# Escherichia coli BW25113 metabolite pools after one day in stationary phase versus exponential growth on glucose

Escherichia coli K-12 strain BW25113 was grown in M9 minimal glucose medium and sampled either during exponential growth or 24 hours into stationary phase, after growth had stopped. Non-growing cells shut down biosynthesis and turn over RNA and other macromolecules. Metabolites were quantified by targeted HILIC LC-MS/MS against a 13C-labelled E. coli extract.

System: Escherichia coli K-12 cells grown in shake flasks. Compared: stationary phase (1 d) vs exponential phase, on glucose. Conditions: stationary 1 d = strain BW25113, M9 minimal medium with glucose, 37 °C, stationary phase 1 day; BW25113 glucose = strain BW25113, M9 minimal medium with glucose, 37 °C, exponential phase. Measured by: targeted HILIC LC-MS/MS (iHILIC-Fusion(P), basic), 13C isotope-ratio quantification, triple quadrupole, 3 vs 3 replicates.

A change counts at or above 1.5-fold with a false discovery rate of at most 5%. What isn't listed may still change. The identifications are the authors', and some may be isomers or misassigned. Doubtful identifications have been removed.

Of 74 compounds tested, 27 were higher and 28 lower in “stationary 1 d” than in “BW25113 glucose”.

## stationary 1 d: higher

| compound | factor | consistent replicates |
| --- | --- | --- |
| Hypoxanthine | 220-fold | 3/3 |
| Pantothenic acid | 110-fold | 3/3 |
| Pyridoxamine | 54-fold | 3/3 |
| gamma-Glu-Cys | 45-fold | 3/3 |
| Riboflavin | 29-fold | 3/3 |
| Adenosine | 23-fold | 3/3 |
| Lysine | 20-fold | 3/3 |
| Histidine | 19-fold | 3/3 |
| 7,8-Dihydropteroic acid | 15-fold | 3/3 |
| Phenylalanine | 14-fold | 3/3 |
| Leucine or Isoleucine | 14-fold | 3/3 |
| Methionine | 9.7-fold | 3/3 |
| Orotic acid | 9.4-fold | 3/3 |
| N-Acetylputrescine | 7.9-fold | 3/3 |
| 2,3-Dihydroxy-3-methylvaleric acid | 7.5-fold | 3/3 |
| Arginine | 7.2-fold | 3/3 |
| Adenine | 5.8-fold | 3/3 |
| Ketoleucine | 5.4-fold | 3/3 |
| dCMP | 5.4-fold | 3/3 |
| Cadaverine | 5-fold | 3/3 |
| Cytosine | 4.6-fold | 3/3 |
| 5'-Methylthioadenosine | 4.5-fold | 3/3 |
| UDP-N-acetylmuramoyl-L-alanine | 4.3-fold | 3/3 |
| Guanine | 3.1-fold | 3/3 |
| N-Succinylglutamic acid | 3-fold | 3/3 |
| Tryptophan | 2.7-fold | 3/3 |
| Xanthosine 5'-monophosphate | 2.5-fold | 3/3 |

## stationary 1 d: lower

| compound | factor | consistent replicates |
| --- | --- | --- |
| UDP-glucose | 160-fold | 3/3 |
| 5-Aminoimidazole ribonucleotide | 120-fold | 3/3 |
| Glutamine | 100-fold | 3/3 |
| Glutamic acid | 40-fold | 3/3 |
| Pentose phosphate | 21-fold | 3/3 |
| Diaminopimelic acid | 17-fold | 3/3 |
| Histidinol | 12-fold | 3/3 |
| Malic acid | 8.2-fold | 3/3 |
| Glucosamine phosphate | 7.5-fold | 3/3 |
| Isopentenyl pyrophosphate or Dimethylallyl pyrophosphate | 5.7-fold | 3/3 |
| Alanine | 5.4-fold | 3/3 |
| Aspartic acid | 5.4-fold | 3/3 |
| N-Acetylglucosamine phosphate | 4.8-fold | 3/3 |
| UDP-N-acetylglucosamine | 3.7-fold | 3/3 |
| dTDP | 3.5-fold | 3/3 |
| Homoserine | 3.3-fold | 3/3 |
| Glycine | 2.9-fold | 3/3 |
| Deoxyribose phosphate | 2.7-fold | 3/3 |
| Serine | 2.7-fold | 3/3 |
| Ornithine | 2.6-fold | 3/3 |
| FAD | 2.1-fold | 3/3 |
| Carbamoylaspartic acid | 2-fold | 3/3 |
| Ala-Ala | 1.8-fold | 3/3 |
| 2-Formamido-N1-(5-phosphoribosyl)acetamidine | 1.7-fold | 3/3 |
| 2-Oxoglutaric acid | 1.7-fold | 3/3 |
| Asparagine | 1.6-fold | 3/3 |
| Succinic acid | 1.6-fold | 3/3 |
| Sedoheptulose 7-phosphate | 1.5-fold | 3/3 |

Purine breakdown products such as hypoxanthine, adenosine, adenine and guanine rise sharply, consistent with nucleotide and RNA turnover in non-growing cells. Biosynthetic precursors fall steeply, including UDP-glucose, glutamine, glutamate and the purine intermediate 5-aminoimidazole ribonucleotide. The cells differ from growing ones in physiology as a whole, so the changes reflect growth arrest broadly rather than any single pathway.